## 3,7-Dihydroxy-12-oxocholanoic acid

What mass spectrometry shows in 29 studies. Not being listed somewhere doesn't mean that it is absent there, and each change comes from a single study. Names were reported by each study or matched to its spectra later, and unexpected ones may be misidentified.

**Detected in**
- feces (Mus musculus) | 7 studies
- blood serum (Mus musculus) | 4 studies
- cecal contents (Mus musculus) | 3 studies
- cecal contents (Gallus gallus) | 2 studies
- feces (Homo sapiens) | 2 studies
- intestinal contents (Mus musculus) | 2 studies
- colon contents (Mus musculus) | 2 studies
- feces (Rattus norvegicus) | 2 studies
- blood plasma (Mus musculus) | 1 study
- feces (Mus musculus with Limosilactobacillus fermentum) | 1 study
- colon (Mus musculus) | 1 study
- colorectal tumor (Mus musculus) | 1 study
- colonic contents (Mus musculus) | 1 study
- feces (Ovis aries) | 1 study
- feces (Sus scrofa) | 1 study

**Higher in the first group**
- portal vein serum of mice with western diet-induced MASH | constant light vs normal light, both on a Western diet | 3.5-fold (n=6)
- feces of mice | fecal microbiota transplantation vs none after antibiotics, both PRV-infected (2 dpi) | 72-fold (n=4)

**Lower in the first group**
- colon tissue of male C57BL/6 mice | DSS-induced colitis vs healthy control | 14-fold (n=6)